**Protein abundance in sepals of Arabidopsis thaliana flowers [1-234 of 13857]**

Sepals were dissected from stage 15 flowers of Arabidopsis thaliana Col-0, after the flower has opened, from plants grown under continuous light at 22 °C. Sepals are the green outer whorl that encloses the bud and keeps photosynthesizing after the flower opens. Tissue from several plants was pooled before protein extraction and label-free quantification.

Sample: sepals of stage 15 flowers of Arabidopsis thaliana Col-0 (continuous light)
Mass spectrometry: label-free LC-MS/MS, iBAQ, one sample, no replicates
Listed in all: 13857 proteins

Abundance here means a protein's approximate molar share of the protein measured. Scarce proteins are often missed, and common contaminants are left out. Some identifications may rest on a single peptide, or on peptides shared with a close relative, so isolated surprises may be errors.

Rank	Gene	Protein name	Share (%)
1	rbcL	Ribulose bisphosphate carboxylase large chain	1.7
2	RBCS-2B	Ribulose bisphosphate carboxylase small subunit 2B, chloroplastic	0.92
3	TGG2	Myrosinase 2	0.89
4	psbB	Photosystem II CP47 reaction center protein	0.77
5	LHCB5	Chlorophyll a-b binding protein CP26, chloroplastic	0.65
6	RCA	Ribulose bisphosphate carboxylase/oxygenase activase, chloroplastic	0.65
7	LHCA3	Photosystem I chlorophyll a/b-binding protein 3-1, chloroplastic	0.59
8	atpB	ATP synthase subunit beta, chloroplastic	0.58
9	psbA	Photosystem II protein D1	0.52
10	TGG1	Myrosinase 1	0.47
11	LOX2	Lipoxygenase 2, chloroplastic	0.46
12	psbC	Photosystem II CP43 reaction center protein	0.44
13	psbD	Photosystem II D2 protein	0.43
14	psaC	Photosystem I iron-sulfur center	0.41
15	TIP1-1	Aquaporin TIP1-1	0.4
16	TIP1-2	Aquaporin TIP1-2	0.4
17	DRT112	Plastocyanin major isoform, chloroplastic	0.39
18	PSBQ1	Oxygen-evolving enhancer protein 3-1, chloroplastic	0.38
19	APX1	L-ascorbate peroxidase 1, cytosolic	0.37
20	GLP1	Germin-like protein subfamily 3 member 1	0.36
21	PSBO1	Oxygen-evolving enhancer protein 1-1, chloroplastic	0.36
22	PSBP1	Oxygen-evolving enhancer protein 2-1, chloroplastic	0.36
23	atpA	ATP synthase subunit alpha, chloroplastic	0.35
24	At4g23680	Bet v I/Major latex protein domain-containing protein	0.34
25	LHCB1.1		0.33
26	PSAF	Photosystem I reaction center subunit III, chloroplastic	0.33
27	psbH	Photosystem II reaction center protein H	0.32
28	BCA2	Beta carbonic anhydrase 2, chloroplastic	0.32
29	PGK1	Phosphoglycerate kinase 1, chloroplastic	0.31
30	psaD1	Photosystem I reaction center subunit II-1, chloroplastic	0.3
31	VSP1	Vegetative storage protein 1	0.29
32	At5g08690	ATP synthase subunit beta-2, mitochondrial	0.29
33	CORI3	Cystine lyase CORI3	0.29
34	petA	Cytochrome f	0.29
35	A1		0.28
36	NIT1	Nitrilase 1	0.28
37	TKL-1	Transketolase-1, chloroplastic	0.28
38	LHCB6		0.28
39	MLP423	MLP-like protein 423	0.28
40	GAPB	Glyceraldehyde-3-phosphate dehydrogenase GAPB, chloroplastic	0.28
41	At1g07660	Histone H4	0.27
42	GDCST	Aminomethyltransferase, mitochondrial	0.27
43	At1g53240	Malate dehydrogenase 1, mitochondrial	0.27
44	SHM1	Serine hydroxymethyltransferase 1, mitochondrial	0.27
45	RBCS-1A	Ribulose bisphosphate carboxylase small subunit 1A, chloroplastic	0.27
46	At4g23670	Bet v I/Major latex protein domain-containing protein	0.25
47	PSBS	Photosystem II 22 kDa protein, chloroplastic	0.25
48	GAPA1	Glyceraldehyde-3-phosphate dehydrogenase GAPA1, chloroplastic	0.25
49	At1g32060	Phosphoribulokinase, chloroplastic	0.24
50	psaA	Photosystem I P700 chlorophyll a apoprotein A1	0.24
51	ACT7	Actin-7	0.24
52	GAPC1	Glyceraldehyde-3-phosphate dehydrogenase GAPC1, cytosolic	0.24
53	LHB1B2		0.24
54	GLDP1	Glycine dehydrogenase (decarboxylating) 1, mitochondrial	0.23
55	PSAL	Photosystem I reaction center subunit XI, chloroplastic	0.23
56	FBA2	Fructose-bisphosphate aldolase 2, chloroplastic	0.23
57	LHCB4.2	Chlorophyll a-b binding protein CP29.2, chloroplastic	0.23
58	BAS1	2-Cys peroxiredoxin BAS1, chloroplastic	0.22
59	FLR1	Leucine-rich repeat protein FLOR 1	0.21
60	DHAR1	Glutathione S-transferase DHAR1, mitochondrial	0.21
61	psaB	Photosystem I P700 chlorophyll a apoprotein A2	0.21
62	At3g62290	AT3G62290 protein	0.21
63	SAHH1	Adenosylhomocysteinase 1	0.21
64	RD21A	Cysteine proteinase RD21A	0.2
65	GLN2	Glutamine synthetase, chloroplastic/mitochondrial	0.2
66	CYP20-3	Peptidyl-prolyl cis-trans isomerase CYP20-3, chloroplastic	0.2
67	GER3	Germin-like protein subfamily 3 member 3	0.2
68	TUFA	Elongation factor Tu, chloroplastic	0.2
69	GLO1	Glycolate oxidase 1	0.2
70	CSP41B	Chloroplast stem-loop binding protein of 41 kDa b, chloroplastic	0.2
71	PRXIIB	Peroxiredoxin-2B	0.2
72	CYP18-4	Peptidyl-prolyl cis-trans isomerase CYP18-4	0.19
73	atpF	ATP synthase subunit b, chloroplastic	0.19
74	RPS8A	Small ribosomal subunit protein eS8z	0.19
75	CYP19-1	Peptidyl-prolyl cis-trans isomerase CYP19-1	0.19
76	petD	Cytochrome b6-f complex subunit 4	0.18
77	CTIMC	Triosephosphate isomerase, cytosolic	0.18
78	CSD2	Superoxide dismutase [Cu-Zn] 2, chloroplastic	0.18
79	AAC1	ADP,ATP carrier protein 1, mitochondrial	0.18
80	HSP70-1	Heat shock 70 kDa protein 1	0.18
81	CLPC1	Chaperone protein ClpC1, chloroplastic	0.18
82	LHCB3	Chlorophyll a-b binding protein 3, chloroplastic	0.17
83	ENO2	Bifunctional enolase 2/transcriptional activator	0.17
84	petC	Cytochrome b6-f complex iron-sulfur subunit, chloroplastic	0.17
85	PXG3	Probable peroxygenase 3	0.17
86	VHA-c3		0.17
87	PSAN	Photosystem I reaction center subunit N, chloroplastic	0.17
88	RPL9B	Large ribosomal subunit protein uL6z/uL6y	0.17
89	RPS20A	Small ribosomal subunit protein uS10z/uS10x	0.17
90	psbE	Cytochrome b559 subunit alpha	0.16
91	RPL14B	Large ribosomal subunit protein eL14y	0.16
92	LHCA1	Chlorophyll a-b binding protein 6, chloroplastic	0.16
93	CAT2	Catalase-2	0.16
94	GGAT1	Glutamate--glyoxylate aminotransferase 1	0.16
95	MDH1	Malate dehydrogenase 1, cytoplasmic	0.16
96	BAM5	Beta-amylase 5	0.16
97	RPS17B	Small ribosomal subunit protein eS17y	0.16
98	At2g07698	ATP synthase subunit alpha, mitochondrial	0.16
99	RUB1	Ubiquitin-NEDD8-like protein RUB1	0.16
100	MS1	5-methyltetrahydropteroyltriglutamate--homocysteine methyltransferase 1	0.16
101	LHCA4	Chlorophyll a-b binding protein 4, chloroplastic	0.15
102	psbF	Cytochrome b559 subunit beta	0.15
103	AGT1	Serine--glyoxylate aminotransferase	0.15
104	VHA-B1	V-type proton ATPase subunit B1	0.15
105	PGLP1A		0.15
106	FER1	Ferritin-1, chloroplastic	0.14
107	LFNR1	Ferredoxin--NADP reductase, leaf isozyme 1, chloroplastic	0.14
108	LPD1	Dihydrolipoyl dehydrogenase 1, mitochondrial	0.14
109	MSD1	Superoxide dismutase [Mn] 1, mitochondrial	0.14
110	PIP1-2	Aquaporin PIP1-2	0.14
111	PIP2-7	Aquaporin PIP2-7	0.14
112	VDAC3	Mitochondrial outer membrane protein porin 3	0.14
113	At3g55800	Sedoheptulose-1,7-bisphosphatase, chloroplastic	0.14
114	CYP18-3	Peptidyl-prolyl cis-trans isomerase CYP18-3	0.14
115	VDAC1	Mitochondrial outer membrane protein porin 1	0.13
116	ADK1	Adenosine kinase 1	0.13
117	PSBQ2	Oxygen-evolving enhancer protein 3-2, chloroplastic	0.13
118	At5g33370	GDSL esterase/lipase At5g33370	0.13
119	PED1	3-ketoacyl-CoA thiolase 2, peroxisomal	0.13
120	RBCS-1B	Ribulose bisphosphate carboxylase small subunit 1B, chloroplastic	0.13
121	LOS1	Elongation factor 2	0.13
122	BCA1	Beta carbonic anhydrase 1, chloroplastic	0.13
123	VDAC2	Mitochondrial outer membrane protein porin 2	0.13
124	TCTP1	Translationally-controlled tumor protein 1	0.13
125	SUS1	Sucrose synthase 1	0.13
126	VHA-E1	V-type proton ATPase subunit E1	0.13
127	GDH3	Glycine cleavage system H protein 3, mitochondrial	0.13
128	PCAP1	Plasma membrane-associated cation-binding protein 1	0.13
129	ESM1	GDSL esterase/lipase ESM1	0.12
130	RPS4B	Small ribosomal subunit protein eS4y	0.12
131	RPL5A	Large ribosomal subunit protein uL18z	0.12
132	TUBA4		0.12
133	VHA-A	V-type proton ATPase catalytic subunit A	0.12
134	RPSaA	Small ribosomal subunit protein uS2z	0.12
135	TUBB3		0.12
136	H2B	Histone H2B.6	0.12
137	FDH1	Formate dehydrogenase, chloroplastic/mitochondrial	0.12
138	PSAH1	Photosystem I reaction center subunit VI-1, chloroplastic	0.12
139	At2g47710	Adenine nucleotide alpha hydrolases-like superfamily protein	0.12
140	TRX3	Thioredoxin H3	0.12
141	RPL6B	Large ribosomal subunit protein eL6y	0.12
142	MLP328	MLP-like protein 328	0.12
143	HSP90-2	Heat shock protein 90-2	0.12
144	At3g20820	Leucine-rich repeat-containing N-terminal plant-type domain-containing protein	0.12
145	RPL8C	Large ribosomal subunit protein uL2x	0.12
146	HPR	Glycerate dehydrogenase HPR, peroxisomal	0.12
147	GLN1-2	Glutamine synthetase cytosolic isozyme 1-2	0.12
148	ASD1	Alpha-L-arabinofuranosidase 1	0.12
149	GSTF9	Glutathione S-transferase F9	0.11
150	FBA8	Fructose-bisphosphate aldolase 8, cytosolic	0.11
151	TIM	Triosephosphate isomerase, chloroplastic	0.11
152	DJ1A	Protein DJ-1 homolog A	0.11
153	RPS13B	Small ribosomal subunit protein uS15y	0.11
154	PGK3	Phosphoglycerate kinase 3, cytosolic	0.11
155	At3g11930	UspA domain-containing protein	0.11
156	CFBP1	Fructose-1,6-bisphosphatase 1, chloroplastic	0.11
157	CAS	Calcium sensing receptor, chloroplastic	0.11
158	METK3	S-adenosylmethionine synthase 3	0.11
159	CSD1	Superoxide dismutase [Cu-Zn] 1	0.11
160	PSAE1	Photosystem I reaction center subunit IV A, chloroplastic	0.11
161	GRXC2	Glutaredoxin-C2	0.11
162	CPN60A1	Chaperonin 60 subunit alpha 1, chloroplastic	0.11
163	PRXQ	Peroxiredoxin Q, chloroplastic	0.1
164	TRXM2	Thioredoxin M2, chloroplastic	0.1
165	CICDH	Cytosolic isocitrate dehydrogenase [NADP]	0.1
166	AHA1	ATPase 1, plasma membrane-type	0.1
167	RPL18C	Large ribosomal subunit protein eL18x	0.1
168	SAG12	Senescence-specific cysteine protease SAG12	0.1
169	RPL30C	Large ribosomal subunit protein eL30x	0.1
170	At1g54780	UPF0603 protein At1g54780, chloroplastic	0.1
171	At5g19510	Elongation factor 1-beta 2	0.1
172	ATPC1	ATP synthase gamma chain 1, chloroplastic	0.1
173	CPN20	20 kDa chaperonin, chloroplastic	0.1
174	RPL15A	Large ribosomal subunit protein eL15z	0.1
175	LTP1	Non-specific lipid-transfer protein 1	0.1
176	At5g02160	(thale cress) hypothetical protein	0.099
177	HTR2	Histone H3.1	0.099
178	PRF2	Profilin-2	0.098
179	LHCB2.2	Chlorophyll a-b binding protein 2.2, chloroplastic	0.098
180	PMDH2	Malate dehydrogenase 2, peroxisomal	0.098
181	At1g30230	Elongation factor 1-delta 1	0.097
182	RPL18AB	Large ribosomal subunit protein eL20y	0.097
183	atpE	ATP synthase epsilon chain, chloroplastic	0.097
184	ARGAH2	Arginase 2, chloroplastic/mitochondrial	0.097
185	DGR2	Protein DUF642 L-GALACTONO-1,4-LACTONE-RESPONSIVE GENE 2	0.096
186	DTC	Mitochondrial dicarboxylate/tricarboxylate transporter DTC	0.096
187	RPS6B	Small ribosomal subunit protein eS6y	0.096
188	At3g14040	AT3G14040 protein	0.095
189	HSP70-6	Heat shock 70 kDa protein 6, chloroplastic	0.094
190	BIP2	Heat shock 70 kDa protein BIP2	0.094
191	PIP2-1	Aquaporin PIP2-1	0.094
192	PPA2	Soluble inorganic pyrophosphatase 2	0.094
193	At5g06290	2-Cys peroxiredoxin BAS1-like, chloroplastic	0.093
194	XTH4	Xyloglucan endotransglucosylase/hydrolase protein 4	0.093
195	RPL23A	Large ribosomal subunit protein uL14x/uL14z/uL14y	0.093
196	RPL23AB	Large ribosomal subunit protein uL23y	0.093
197	RPL27AB	Large ribosomal subunit protein uL15y	0.093
198	At1g52740	Probable histone H2A variant 3	0.092
199	At2g34810	Berberine bridge enzyme-like 16	0.091
200	At1g57720	Probable elongation factor 1-gamma 2	0.091
201	At3g47070	Uncharacterized protein At3g47070	0.091
202	FKBP12	Peptidyl-prolyl cis-trans isomerase FKBP12	0.091
203	GSTU19	Glutathione S-transferase U19	0.091
204	RPS9B	Small ribosomal subunit protein uS4z	0.091
205	RAN1	GTP-binding nuclear protein Ran-1	0.09
206	EXPA1	Expansin-A1	0.09
207	CYFBP	Fructose-1,6-bisphosphatase, cytosolic	0.09
208	MDAR1	Monodehydroascorbate reductase 1, peroxisomal	0.09
209	XYL1	Alpha-xylosidase 1	0.089
210	FTSH1	ATP-dependent zinc metalloprotease FTSH 1, chloroplastic	0.089
211	ADH2	Alcohol dehydrogenase class-3	0.089
212	PSAK	Photosystem I reaction center subunit psaK, chloroplastic	0.089
213	LHCB4.1	Chlorophyll a-b binding protein CP29.1, chloroplastic	0.088
214	PRXIIE	Peroxiredoxin-2E, chloroplastic	0.088
215	RPL21A	Large ribosomal subunit protein eL21z/eL21y	0.087
216	RPS14C	Small ribosomal subunit protein uS11x	0.086
217	MPPalpha1	Probable mitochondrial-processing peptidase subunit alpha-1, mitochondrial	0.085
218	At4g32260	ATPase b'-subunit	0.085
219	CCH	Copper transport protein CCH	0.085
220	XTH24	Xyloglucan endotransglucosylase/hydrolase protein 24	0.084
221	PLAT1	PLAT domain-containing protein 1	0.084
222	ACT2	Actin-2	0.084
223	FTSH2	ATP-dependent zinc metalloprotease FTSH 2, chloroplastic	0.084
224	RPL26A	Large ribosomal subunit protein uL24z	0.083
225	GLU1	Ferredoxin-dependent glutamate synthase 1, chloroplastic/mitochondrial	0.083
226	MPT3	Mitochondrial phosphate carrier protein 3, mitochondrial	0.083
227	GLX1	Lactoylglutathione lyase GLX1	0.083
228	RPS24B	Small ribosomal subunit protein eS24y	0.082
229	CSP41A	Chloroplast stem-loop binding protein of 41 kDa a, chloroplastic	0.082
230	ACO3	Aconitate hydratase 3, mitochondrial	0.082
231	PPA6	Soluble inorganic pyrophosphatase 6, chloroplastic	0.082
232	LFNR2	Ferredoxin--NADP reductase, leaf isozyme 2, chloroplastic	0.081
233	CPN60B1	Chaperonin 60 subunit beta 1, chloroplastic	0.081
234	At3g15360	Thioredoxin M4, chloroplastic	0.081

Rubisco, photosystem subunits and light-harvesting proteins fill most of the top ranks, as expected for a green organ. The myrosinases TGG2 and TGG1, which break down glucosinolates when tissue is damaged, are also near the top. Jasmonate-associated proteins such as LOX2, VSP1 and CORI3 are abundant too.